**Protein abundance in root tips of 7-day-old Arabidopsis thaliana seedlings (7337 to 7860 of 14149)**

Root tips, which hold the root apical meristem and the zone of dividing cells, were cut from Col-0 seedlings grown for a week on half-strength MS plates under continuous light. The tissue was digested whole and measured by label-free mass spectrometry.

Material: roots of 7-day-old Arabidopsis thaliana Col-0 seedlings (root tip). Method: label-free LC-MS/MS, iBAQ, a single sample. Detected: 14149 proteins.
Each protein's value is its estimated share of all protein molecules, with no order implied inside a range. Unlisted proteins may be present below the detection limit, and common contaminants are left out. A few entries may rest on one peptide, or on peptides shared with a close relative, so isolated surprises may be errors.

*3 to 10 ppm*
- ABCB26 (ABC transporter B family member 26, chloroplastic)
- ABIL1 (Protein ABIL1)
- ACBP3 (Acyl-CoA-binding domain-containing protein 3)
- ACR4 (ACT domain-containing protein ACR4)
- ACS12 (Probable aminotransferase ACS12)
- ADF5 (Actin-depolymerizing factor 5)
- ADT4 (Arogenate dehydratase 4, chloroplastic)
- AFC3 (Serine/threonine-protein kinase AFC3)
- AHP5 (Histidine-containing phosphotransfer protein 5)
- AIG2LD (AIG2-like protein D)
- AL2 (PHD finger protein ALFIN-LIKE 2)
- AL6 (PHD finger protein ALFIN-LIKE 6)
- ALA10 (Phospholipid-transporting ATPase 10)
- ALA6 (Phospholipid-transporting ATPase 6)
- ALDH3I1 (Aldehyde dehydrogenase family 3 member I1, chloroplastic)
- ALIS2 (Putative ALA-interacting subunit 2)
- ALT3 (Acyl-acyl carrier protein thioesterase ATL3, chloroplastic)
- AMP1 (Probable glutamate carboxypeptidase AMP1)
- APC1 (Calcium-dependent mitochondrial ATP-magnesium/phosphate carrier protein 1)
- APC8 (Anaphase-promoting complex subunit 8)
- APD2 (E3 ubiquitin-protein ligase APD2)
- APP2 (Aminopeptidase P2)
- APUM4 (Pumilio homolog 4)
- APY7 (Probable apyrase 7)
- ARAC4 (Rac-like GTP-binding protein ARAC4)
- ARC5 (Dynamin-like protein ARC5)
- ARC6 (Protein ACCUMULATION AND REPLICATION OF CHLOROPLASTS 6, chloroplastic)
- ARF6 (Auxin response factor 6)
- ARPC3 (Actin-related protein 2/3 complex subunit 3)
- ARR8 (Two-component response regulator ARR8)
- ASF1A (Probable histone chaperone ASF1A)
- At1g01440 ((thale cress) hypothetical protein)
- AT1G03830
- At1g04140 (Transducin family protein / WD-40 repeat family protein)
- At1g04340 ((thale cress) hypothetical protein)
- At1g06350 (Delta-9 desaturase-like 4 protein)
- At1g06790 (DNA-directed RNA polymerase subunit)
- At1g08040 (Trimethylguanosine synthase (DUF707))
- At1g08570 (Thioredoxin-like 1-1, chloroplastic)
- At1g08760 (Uncharacterized protein)
- At1g09794 (Cx9C motif-containing protein 4)
- AT1G10300
- At1g10410 ((thale cress) hypothetical protein)
- At1g13635 (DNA glycosylase superfamily protein)
- At1g14990 ((thale cress) hypothetical protein)
- At1g18610 (Galactose oxidase/kelch repeat superfamily protein)
- At1g19000 ((thale cress) hypothetical protein)
- At1g19170 ((thale cress) hypothetical protein)
- At1g19690 (At1g19690)
- At1g20540 (Transducin/WD40 repeat-like superfamily protein)
- At1g23180 (ARM repeat superfamily protein)
- At1g24735 (S-adenosyl-L-methionine-dependent methyltransferases superfamily protein)
- At1g26160 (5'-deoxynucleotidase)
- At1g27385 (Uncharacterized protein At1g27385)
- AT1G27540
- At1g28540 ((thale cress) hypothetical protein)
- At1g28660 (GDSL esterase/lipase At1g28660)
- At1g31830 (Probable polyamine transporter At1g31830)
- AT1G31870
- At1g33670 (Leucine-rich repeat (LRR) family protein)
- AT1G42470
- At1g43560 (Thioredoxin Y2, chloroplastic)
- At1g44810 (Probable transcription factor At1g44810)
- At1g45110 (Tetrapyrrole methylase domain-containing protein)
- At1g51790 (non-specific serine/threonine protein kinase)
- At1g51860 (Probable LRR receptor-like serine/threonine-protein kinase At1g51860)
- At1g52620 (Pentatricopeptide repeat-containing protein At1g52620)
- At1g53050 (F8L10.9 protein)
- At1g54120 ((thale cress) hypothetical protein)
- At1g54610 (Probable serine/threonine-protein kinase At1g54610)
- At1g54790 (GDSL esterase/lipase At1g54790)
- At1g55265 (Uncharacterized protein)
- At1g55830 ((thale cress) hypothetical protein)
- At1g60670 (Uncharacterized protein)
- At1g60990 (Putative transferase At1g60990, chloroplastic)
- At1g60995 (Membralin-like protein At1g60995)
- AT1G62085
- AT1G62110
- At1g64840 (F-box/kelch-repeat protein At1g64840)
- At1g65000 (At1g65000)
- At1g66520 (Methionyl-tRNA formyltransferase, mitochondrial)
- At1g67420 (Zn-dependent exopeptidases superfamily protein)
- At1g67620 (Protein Iojap-related, mitochondrial)
- At1g68185 (Ubiquitin-like superfamily protein)
- At1g73820 (RNA polymerase II subunit A C-terminal domain phosphatase SSU72)
- At1g74160 (Uncharacterized protein At1g74160)
- At1g74300 (Alpha/beta-Hydrolases superfamily protein)
- At1g75210 (Cytosolic IMP-GMP specific 5-nucleotidase, putative)
- At1g76020 (Thioredoxin-like fold domain-containing protein)
- At1g76460 (AT1G76460 protein)
- At1g78120 (TPR12)
- At1g78140 (Uncharacterized methyltransferase At1g78140, chloroplastic)
- At2g01460 (P-loop containing nucleoside triphosphate hydrolases superfamily protein)
- At2g03810 (Uncharacterized protein At2g03810)
- At2g04305 (At2g04305/T23O15.7)
- At2g04410 (RPM1-interacting protein 4 (RIN4) family protein)
- At2g04740 (BTB/POZ domain-containing protein At2g04740)
- At2g06010 (AT2G06010 protein)
- At2g12550 (Uncharacterized protein At2g12550)
- At2g14880 (DM2 domain-containing protein)
- At2g18465 ((thale cress) hypothetical protein)
- At2g20550 (AT2G20550 protein)
- At2g24280 (Alpha/beta-Hydrolases superfamily protein)
- At2g26470 (Uncharacterized protein At2g26470)
- At2g29070 (At2g29070)
- At2g29580 (Zinc finger CCCH domain-containing protein 25)
- At2g30695 (peptidylprolyl isomerase)
- At2g31800 (Protein kinase domain-containing protein)
- At2g33360 (At2g33360)
- At2g37520 (Uncharacterized protein At2g37520)
- At2g38600 (HAD superfamily, subfamily IIIB acid phosphatase)
- At2g39170 ((thale cress) hypothetical protein)
- At2g40815 (Calcium-dependent lipid-binding (CaLB domain) family protein)
- At2g41040 (Uncharacterized methyltransferase At2g41040, chloroplastic)
- At2g42320 (Uncharacterized protein At2g42320)
- At2g44230 (At2g44230/F4I1.4)
- At2g44510 (Protein BCCIP homolog)
- At2g44580 (Zinc ion binding protein)
- At2g44770 (ELMO/CED-12 family protein)
- At2g46260 (BTB/POZ domain-containing protein At2g46260)
- At2g46420 (At2g46420/F11C10.11)
- At3g01810 (Uncharacterized protein At3g01810)
- At3g03160 (Endoplasmic reticulum transmembrane protein)
- At3g03590 (DM2 domain-containing protein)
- At3g05130 (Uncharacterized protein)
- At3g05850 ((thale cress) hypothetical protein)
- At3g08860 (Alanine--glyoxylate aminotransferase 2 homolog 3, mitochondrial)
- At3g10980 ((thale cress) hypothetical protein)
- At3g12210 ((thale cress) hypothetical protein)
- At3g12590 (Uncharacterized protein)
- At3g15160 (AP-5 complex subunit zeta-1)
- At3g15890 (PTI1-like tyrosine-protein kinase At3g15890)
- At3g16150 (Probable isoaspartyl peptidase/L-asparaginase 2)
- At3g19630 (Radical SAM superfamily protein)
- At3g19895 (PUB 62/63 C-terminal domain-containing protein)
- At3g20380 (TRAF-like family protein)
- At3g21340 (Receptor-like protein kinase At3g21340)
- At3g23510 (Amine oxidase domain-containing protein)
- At3g24190 (AT3g24190/MUJ8_17)
- At3g24490 (Uncharacterized protein At3g24490)
- At3g25930 (Adenine nucleotide alpha hydrolases-like superfamily protein)
- At3g26730 (RING/U-box superfamily protein)
- At3g27350 (Transcriptional regulator ATRX-like protein)
- At3g29170 ((thale cress) hypothetical protein)
- At3g42630 (Pentatricopeptide repeat-containing protein At3g42630)
- AT3G44870
- AT3G46930
- AT3G47210
- At3g47890 (Ubiquitin carboxyl-terminal hydrolase-related protein)
- AT3G48050
- At3g49890 (Uncharacterized protein)
- At3g50910 (Netrin receptor DCC)
- At3g51640 (Stress response NST1-like protein)
- At3g51950 (Zinc finger CCCH domain-containing protein 46)
- At3g52050 (Uncharacterized protein At3g52050)
- At3g52240 (Transcriptional regulator ATRX)
- At3g53100 (GDSL esterase/lipase At3g53100)
- At3g53980 ((thale cress) hypothetical protein)
- At3g54290 (At3g54290)
- At3g54680 (AT3g54680/T5N23_40)
- At3g56680 (Single-stranded nucleic acid binding R3H protein)
- At3g57360 ((thale cress) hypothetical protein)
- At3g57930 ((thale cress) hypothetical protein)
- At3g58530 (F-box protein At3g58530)
- At3g58760 (Integrin-linked protein kinase family)
- At3g60510 (3-hydroxyisobutyryl-CoA hydrolase-like protein 1, mitochondrial)
- AT3G62200
- At3g62330 (Zinc knuckle (CCHC-type) family protein)
- At3g62620 (At3g62620)
- AT4G00800
- At4g01330 (non-specific serine/threonine protein kinase)
- At4g02010 (AT4g02010/T10M13_2)
- At4g03180 (At4g03180)
- At4g04180 (P-loop containing nucleoside triphosphate hydrolases superfamily protein)
- At4g06536 (At4g06536)
- At4g08240 (At4g08240)
- At4g08300 (WAT1-related protein At4g08300)
- At4g10730 (Uncharacterized protein AT4g10730)
- At4g10970 (Ribosome maturation factor)
- At4g11800 (Uncharacterized protein AT4g11800)
- At4g12070 (Uncharacterized protein At4g12070/F16J13_140)
- At4g12640 (Uncharacterized protein At4g12640)
- At4g14615 (Uncharacterized protein)
- AT4G14650
- AT4G15820
- AT4G15960
- At4g18230 (UDP-N-acetylglucosamine transferase subunit ALG14)
- At4g19900 (Uncharacterized protein At4g19900)
- At4g21770 (RNA pseudouridine synthase 6, chloroplastic)
- At4g22485 (Bifunctional inhibitor/lipid-transfer protein/seed storage 2S albumin superfamily protein)
- At4g25315 (Uncharacterized protein)
- At4g30100 (P-loop containing nucleoside triphosphate hydrolases superfamily protein)
- At4g32030 (Uncharacterized protein)
- At4g32050 (Neurochondrin family protein)
- At4g32920 (Uncharacterized protein AT4g32920)
- At4g34480 (Glucan endo-1,3-beta-glucosidase 7)
- At4g35335 (CMP-sialic acid transporter 4)
- At4g35500 (non-specific serine/threonine protein kinase)
- At4g36500 ((thale cress) hypothetical protein)
- At4g36660 (Uncharacterized protein At4g36660)
- At4g37700 (Uncharacterized protein)
- At4g38410 (At4g38410)
- At4g38760 (Uncharacterized protein AT4g38760)
- AT5G01970
- At5g03900 (Uncharacterized protein At5g03900, chloroplastic)
- At5g05990 (AT5g05990/K18J17_19)
- At5g06350 (TEX10-like TPR repeats domain-containing protein)
- At5g08320 (At5g08320)
- At5g08440 (Transmembrane protein)
- At5g08500 (Transmembrane CLPTM1 family protein)
- At5g08630 (Uncharacterized protein At5g08630)
- At5g10070 (18S rRNA aminocarboxypropyltransferase)
- At5g10290 (Probable LRR receptor-like serine/threonine-protein kinase At5g10290)
- At5g12320 ((thale cress) hypothetical protein)
- At5g14140 ((thale cress) hypothetical protein)
- At5g16940 (Carbon-sulfur lyase)
- At5g17570 (TatD related DNase)
- AT5G17930
- At5g19340 (At5g19340)
- At5g19473 (RPM1-interacting protein 4 (RIN4) family protein)
- At5g21050 (Hyccin)
- At5g24450 (Transcription factor IIIC, subunit 5)
- At5g25475 (B3 domain-containing protein At5g25475)
- At5g26610 (At5g26610)
- At5g26740 (Organic solute transporter ostalpha protein (DUF300))
- At5g35680 (Eukaryotic translation initiation factor 4C)
- At5g37710 (Alpha/beta-Hydrolases superfamily protein)
- AT5G38340
- AT5G38610
- At5g40590 (DC1 domain-containing protein)
- At5g40830 (S-adenosyl-L-methionine-dependent methyltransferases superfamily protein)
- At5g42060 (Mediator-associated protein 3)
- AT5G43310
- At5g45670 (GDSL esterase/lipase At5g45670)
- At5g45960 (GDSL esterase/lipase At5g45960)
- AT5G46190
- At5g46710 ((thale cress) hypothetical protein)
- At5g47190 (Large ribosomal subunit protein bL19cy)
- At5g47430 (E3 ubiquitin ligase PQT3-like)
- At5g49110 (Fanconi anemia group I-like protein)
- At5g49215 (Pectin lyase-like superfamily protein)
- At5g49560 (Methyltransferase family protein)
- At5g49580 (J domain-containing protein)
- AT5G51080
- At5g52280 (At5g52280)
- At5g53930 (Uncharacterized protein)
- At5g54920 ((thale cress) hypothetical protein)
- At5g55180 (glucan endo-1,3-beta-D-glucosidase)
- At5g56590 (Glucan endo-1,3-beta-glucosidase 13)
- At5g57000 (Uncharacterized protein At5g57000)
- At5g57170 (L-dopachrome isomerase)
- At5g57410 ((thale cress) hypothetical protein)
- At5g57840 (Uncharacterized protein)
- At5g58510 (Rab3 GTPase-activating protein catalytic subunit)
- At5g58620 (Zinc finger CCCH domain-containing protein 66)
- At5g62660 (Putative F-box protein At5g62660)
- At5g64480 (At5g64480)
- At5g67290 (Uncharacterized protein At5g67290)
- ATG8F (Autophagy-related protein 8f)
- ATG9 (Autophagy-related protein 9)
- AZG1 (Adenine/guanine permease AZG1)
- B1L (Protein BYPASS1-LIKE)
- B3GALT4 (Probable beta-1,3-galactosyltransferase 4)
- BBX19 (B-box zinc finger protein 19)
- BET11 (Bet1-like SNARE 1-1)
- BPM2 (BTB/POZ and MATH domain-containing protein 2)
- BRCC36B
- BRIX1-1 (Ribosome biogenesis protein BRX1 homolog 1)
- BRL2 (Serine/threonine-protein kinase BRI1-like 2)
- BSH (Chromatin structure-remodeling complex protein BSH)
- BUB3.3 (Mitotic checkpoint protein BUB3.3)
- BZIP61 (Basic leucine zipper 61)
- CAM1
- CAP-D2 (Condensin-1 complex subunit CAP-D2)
- CAT8 (Cationic amino acid transporter 8, vacuolar)
- CAX2 (Vacuolar cation/proton exchanger 2)
- CBL1 (Calcineurin B-like protein 1)
- CBL10 (Calcineurin B-like protein 10)
- CBSDUFCH2 (DUF21 domain-containing protein At1g55930, chloroplastic)
- CDS2 (Phosphatidate cytidylyltransferase 2)
- CDS5 (Phosphatidate cytidylyltransferase 5, chloroplastic)
- ChiC (Class V chitinase)
- CHX25 (Cation/H(+) antiporter 25)
- CID9 (Polyadenylate-binding protein-interacting protein 9)
- CIPK12 (CBL-interacting serine/threonine-protein kinase 12)
- CLPD (Chaperone protein ClpD, chloroplastic)
- CML24 (Calcium-binding protein CML24)
- COP1 (E3 ubiquitin-protein ligase COP1)
- COX17-2 (Cytochrome c oxidase copper chaperone 2)
- CPK28 (Calcium-dependent protein kinase 28)
- CPRD49 (GDSL esterase/lipase CPRD49)
- CRK36 (Cysteine-rich receptor-like protein kinase 36)
- CRRSP58 (Cysteine-rich repeat secretory protein 58)
- CSTF64 (Cleavage stimulating factor 64)
- CXE11 (Probable carboxylesterase 11)
- CYP705A12 (Cytochrome P450 705A12)
- CYP705A33
- CYP711A1 (Cytochrome P450 711A1)
- CYP72A15 (Cytochrome P450 72A15)
- CYP81K1
- CYSTM8 (Protein CYSTEINE-RICH TRANSMEMBRANE MODULE 8)
- D6PKL1 (Serine/threonine-protein kinase D6PKL1)
- DAR1 (Protein DA1-related 1)
- DEGP10 (Protease Do-like 10, mitochondrial)
- DI19-2 (Protein DEHYDRATION-INDUCED 19 homolog 2)
- DIN4 (2-oxoisovalerate dehydrogenase subunit beta 2, mitochondrial)
- DNMT2 (tRNA (cytosine(38)-C(5))-methyltransferase 2)
- DSEL (Phospholipase A1-IIgamma)
- DTX12 (Protein DETOXIFICATION 12)
- DTX27 (Protein DETOXIFICATION 27)
- EB1C (Microtubule-associated protein RP/EB family member 1C)
- EDL1 (EID1-like F-box protein 1)
- EMB1687 (Probable ribonuclease P/MRP protein subunit POP5)
- EML (Embryogenesis-like protein)
- ERD2A (ER lumen protein-retaining receptor A)
- ETL1 (Protein CHROMATIN REMODELING 19)
- EX1 (Protein EXECUTER 1, chloroplastic)
- EX2 (Protein EXECUTER 2, chloroplastic)
- FAH2 (Dihydroceramide fatty acyl 2-hydroxylase FAH2)
- FAS2 (Chromatin assembly factor 1 subunit FAS2)
- FATB (Palmitoyl-acyl carrier protein thioesterase, chloroplastic)
- FDH (3-ketoacyl-CoA synthase 10)
- FFC (Signal recognition particle subunit SRP54, chloroplastic)
- FKGP (Bifunctional fucokinase/GDP-fucose pyrophosphorylase)
- FLN1 (Fructokinase-like 1, chloroplastic)
- FLXL2 (Protein FLX-like 2)
- FOLT1 (Folate transporter 1, chloroplastic)
- FRO4 (Ferric reduction oxidase 4)
- FTB (Protein farnesyltransferase subunit beta)
- FTCD-L (Formiminotransferase cyclodeaminase-like protein)
- FTRA1 (Ferredoxin-thioredoxin reductase subunit A1, chloroplastic)
- FTSHI5 (Probable inactive ATP-dependent zinc metalloprotease FTSHI 5, chloroplastic)
- FUC1 (Alpha-L-fucosidase 1)
- GASA3 (Gibberellin-regulated protein 3)
- GASA7 (Gibberellin-regulated protein 7)
- GATA24 (GATA transcription factor 24)
- GFS12 (Protein GFS12)
- GHR1 (LRR receptor-like serine/threonine-protein kinase GHR1)
- GLN1-4 (Glutamine synthetase cytosolic isozyme 1-4)
- GLYR2 (Glyoxylate/succinic semialdehyde reductase 2, chloroplastic)
- GSTU10 (Glutathione S-transferase U10)
- GT19 (Probable xyloglucan galactosyltransferase GT19)
- GTE3 (Transcription factor GTE3, chloroplastic)
- GTF2H2 (General transcription factor IIH subunit 2)
- GYRBC (DNA gyrase subunit B, chloroplastic)
- HAB2 (Protein phosphatase 2C 7)
- HAKAI (E3 ubiquitin-protein ligase HAKAI homolog)
- HEMA1 (Glutamyl-tRNA reductase 1, chloroplastic)
- HEN1 (Small RNA 2'-O-methyltransferase)
- HEN4 (KH domain-containing protein HEN4)
- HMGB7 (High mobility group B protein 7)
- HO1 (Heme oxygenase 1, chloroplastic)
- HSFC1 (Heat stress transcription factor C-1)
- HVT1 (DExH-box ATP-dependent RNA helicase DExH6)
- ICL (Isocitrate lyase)
- IMK3 (Probable leucine-rich repeat receptor-like protein kinase IMK3)
- IQD14 (Protein IQ-DOMAIN 14)
- IRK (Probable LRR receptor-like serine/threonine-protein kinase IRK)
- JMJ24 (E3 ubiquitin-protein ligase JMJ24)
- KCS20 (3-ketoacyl-CoA synthase 20)
- KIN14U (Kinesin-like protein KIN-14U)
- KPHMT2 (3-methyl-2-oxobutanoate hydroxymethyltransferase 2, mitochondrial)
- LECRK19 (L-type lectin-domain containing receptor kinase I.9)
- LPP1 (Lipid phosphate phosphatase 1)
- LSH6 (Protein LIGHT-DEPENDENT SHORT HYPOCOTYLS 6)
- LSM1A (Sm-like protein LSM1A)
- LTPG30 (Non-specific lipid transfer protein GPI-anchored 30)
- LYK4 (LysM domain receptor-like kinase 4)
- MED14 (Mediator of RNA polymerase II transcription subunit 14)
- MED17 (Mediator of RNA polymerase II transcription subunit 17)
- MED22B (Mediator of RNA polymerase II transcription subunit 22b)
- MED6 (Mediator of RNA polymerase II transcription subunit 6)
- MFDR (NADPH:adrenodoxin oxidoreductase, mitochondrial)
- MFL1 (Protein MITOFERRINLIKE 1, chloroplastic)
- MHX (Magnesium/proton exchanger)
- MICU (Calcium uptake protein, mitochondrial)
- MKK3 (Mitogen-activated protein kinase kinase 3)
- MLO12 (MLO-like protein 12)
- MMS19 (MMS19 nucleotide excision repair protein homolog)
- MORF6 (Multiple organellar RNA editing factor 6, mitochondrial)
- MPK18 (Mitogen-activated protein kinase 18)
- MRG1 (Protein MRG1)
- MSL4 (Mechanosensitive ion channel protein 4)
- MTPC4 (Metal tolerance protein C4)
- MUCI70 (Probable hexosyltransferase MUCI70)
- MURE (UDP-N-acetylmuramoyl-L-alanyl-D-glutamate--2,6-diaminopimelate ligase MurE homolog, chloroplastic)
- MYB32 (Transcription factor MYB32)
- MYC2 (Transcription factor MYC2)
- NAGS1 (Probable amino-acid acetyltransferase NAGS1, chloroplastic)
- NAT12 (Nucleobase-ascorbate transporter 12)
- NCER1 (Neutral ceramidase 1)
- NEK7 (Serine/threonine-protein kinase Nek7)
- NIC2 (Nicotinamidase 2)
- NPF2.10 (Protein NRT1/ PTR FAMILY 2.10)
- NPF2.4 (Protein NRT1/ PTR FAMILY 2.4)
- NPF7.3 (Protein NRT1/ PTR FAMILY 7.3)
- NRPB4 (DNA-directed RNA polymerase II subunit 4)
- NRPD2 (DNA-directed RNA polymerases IV and V subunit 2)
- NSL1 (MACPF domain-containing protein NSL1)
- NTMC2T6.1 (C2 domain-containing protein At1g53590)
- NUDT14 (Nudix hydrolase 14, chloroplastic)
- NUDT5 (Nudix hydrolase 5)
- O3L6 (Protein OXIDATIVE STRESS 3 LIKE 6)
- OFUT20 (O-fucosyltransferase 20)
- OFUT27 (O-fucosyltransferase 27)
- OSCA1 (Hyperosmolality-gated Ca2+ permeable channel 1.1)
- OTU6 (OVARIAN TUMOR DOMAIN-containing deubiquitinating enzyme 6)
- P85 (Senescence/dehydration-associated protein At4g35985, chloroplastic)
- PAE6 (Pectin acetylesterase 6)
- PAP13 (Probable plastid-lipid-associated protein 13, chloroplastic)
- PAP29 (Probable inactive purple acid phosphatase 29)
- PAPS4 (Nuclear poly(A) polymerase 4)
- PARP1 (Poly [ADP-ribose] polymerase 1)
- PAT10 (Protein S-acyltransferase 10)
- PAT17 (Probable protein S-acyltransferase 17)
- PAT1H1 (Protein PAT1 homolog 1)
- PAT1H2 (Protein PAT1 homolog 2)
- PBL36 (Serine/threonine-protein kinase PBL36)
- PBL5 (Probable serine/threonine-protein kinase PBL5)
- PCMP-H75 (Pentatricopeptide repeat-containing protein At2g25580)
- PCR6 (Protein PLANT CADMIUM RESISTANCE 6)
- PDF1B (Peptide deformylase 1B, chloroplastic/mitochondrial)
- PDV2 (Plastid division protein PDV2)
- PEX6 (Peroxisomal ATPase PEX6)
- PFK2 (ATP-dependent 6-phosphofructokinase 2)
- PHL (Protein PHYTOCHROME-DEPENDENT LATE-FLOWERING)
- PHOX3 (Protein PHOX3)
- PHR1 (Protein PHOSPHATE STARVATION RESPONSE 1)
- PILS6 (Protein PIN-LIKES 6)
- PIN2 (Auxin efflux carrier component 2)
- PME20 (Probable pectinesterase/pectinesterase inhibitor 20)
- PME60 (Probable pectinesterase/pectinesterase inhibitor 60)
- PMR5 (Protein PMR5)
- PPC6-1 (Probable protein phosphatase 2C 33)
- PPD5 (PsbP domain-containing protein 5, chloroplastic)
- PRA1H (PRA1 family protein H)
- PREP2 (Presequence protease 2, chloroplastic/mitochondrial)
- PRFB2 (Peptide chain release factor PrfB2, chloroplastic)
- PRP40C (Pre-mRNA-processing protein 40C)
- PTAC10 (Protein PLASTID TRANSCRIPTIONALLY ACTIVE 10)
- PUB33 (U-box domain-containing protein 33)
- PUKI (Pseudouridine kinase)
- QKY (Protein QUIRKY)
- RALFL34 (Protein RALF-like 34)
- RBL19 (Rhomboid-like protein 19)
- RBL3 (RHOMBOID-like protein 3)
- RF298 (Putative E3 ubiquitin-protein ligase RF298)
- RH48 (Probable DEAD-box ATP-dependent RNA helicase 48)
- RLP12 (Receptor-like protein 12)
- RLT1 (Homeobox-DDT domain protein RLT1)
- RLT2 (Homeobox-DDT domain protein RLT2)
- ROH1A (Protein ROH1A)
- RPA1D (Replication protein A 70 kDa DNA-binding subunit D)
- rpl22 (Large ribosomal subunit protein uL22c)
- rpl23-A (Large ribosomal subunit protein uL23cz/uL23cy)
- RPOT1 (DNA-directed RNA polymerase 1, mitochondrial)
- rps18 (Small ribosomal subunit protein bS18c)
- RRL (Protein RETARDED ROOT GROWTH-LIKE)
- RTM2 (Protein RESTRICTED TEV MOVEMENT 2)
- RTNLB13 (Reticulon-like protein B13)
- RUK (Serine/threonine-protein kinase RUNKEL)
- SAC4 (Phosphoinositide phosphatase SAC4)
- SAP4 (Zinc finger A20 and AN1 domain-containing stress-associated protein 4)
- SCAR2 (Protein SCAR2)
- SCL3 (Scarecrow-like protein 3)
- SCPL1 (Serine carboxypeptidase-like 1)
- SDH1-2 (Succinate dehydrogenase [ubiquinone] flavoprotein subunit 2, mitochondrial)
- SDP1 (Triacylglycerol lipase SDP1)
- SEC23G (Protein transport protein SEC23 G)
- SERK1 (Somatic embryogenesis receptor kinase 1)
- SGR6 (Protein SHOOT GRAVITROPISM 6)
- SHH2 (Protein SAWADEE HOMEODOMAIN HOMOLOG 2)
- SIK1 (Serine/threonine-protein kinase 1)
- SK1 (Shikimate kinase 1, chloroplastic)
- SKIP23 (F-box protein SKIP23)
- SLD5 (DNA replication complex GINS protein SLD5)
- SNL6 (Paired amphipathic helix protein Sin3-like 6)
- SOBIR1 (Leucine-rich repeat receptor-like serine/threonine/tyrosine-protein kinase SOBIR1)
- SP1L5 (Protein SPIRAL1-like 5)
- SPL2 (E3 ubiquitin-protein ligase SPL2)
- SPS4 (Sucrose-phosphate synthase 4)
- SRM1 (Transcription factor SRM1)
- SSL1 (Protein STRICTOSIDINE SYNTHASE-LIKE 1)
- SSP5
- STR7 (Rhodanese-like domain-containing protein 7)
- SUC4 (Sucrose transport protein SUC4)
- SULTR4;1 (Sulfate transporter 4.1, chloroplastic)
- SUN3 (SUN domain-containing protein 3)
- SYP41 (Tlg2p-like protein a)
- TAF7 (Transcription initiation factor TFIID subunit 7)
- TCP7 (Transcription factor TCP7)
- THO1 (THO complex subunit 1)
- THO5A (THO complex subunit 5A)
- THO7B (THO complex subunit 7B)
- TIM23-1 (Mitochondrial import inner membrane translocase subunit TIM23-1)
- TIR1 (Protein TRANSPORT INHIBITOR RESPONSE 1)
- TOM7-2 (Mitochondrial import receptor subunit TOM7-2)
- TOP2 (DNA topoisomerase 2)
- TOP6A (DNA topoisomerase 6 subunit A)
- TOPP9 (Serine/threonine-protein phosphatase PP1 isozyme 9)
- TPS18 (Terpenoid synthase 18)
- UBA1A (UBP1-associated proteins 1A)
- UBP19 (Ubiquitin carboxyl-terminal hydrolase 19)
- UBP9 (Ubiquitin carboxyl-terminal hydrolase 9)
- UGE3 (Bifunctional UDP-glucose 4-epimerase and UDP-xylose 4-epimerase 3)
- UGT73C2 (UDP-glycosyltransferase 73C2)
- UGT76C3 (UDP-glycosyltransferase 76C3)
- UGT79B10 (UDP-glycosyltransferase 79B10)
- ULP2B (Probable ubiquitin-like-specific protease 2B)
- VAMP722 (Vesicle-associated membrane protein 722)
- VAR3 (Zinc finger protein VAR3, chloroplastic)
- VHA-c''2 (V-type proton ATPase subunit c''2)
- VIII-2 (Myosin-2)
- VPS2.1 (Vacuolar protein sorting-associated protein 2 homolog 1)
- VPS34 (Phosphatidylinositol 3-kinase VPS34)
- VPS37-1 (Vacuolar protein-sorting-associated protein 37 homolog 1)
- VTE6 (Protein VTE6, chloroplastic)
- WDL2 (Protein WVD2-like 2)
- WEL3 (Protein WEAK CHLOROPLAST MOVEMENT UNDER BLUE LIGHT-like 3)
- XPD (General transcription and DNA repair factor IIH helicase subunit XPD)
- XRCC1 (DNA-repair protein XRCC1)
- XTH9 (Xyloglucan endotransglucosylase/hydrolase protein 9)
- YIP4A (Protein YIP4a)
- ZEP (Zeaxanthin epoxidase, chloroplastic)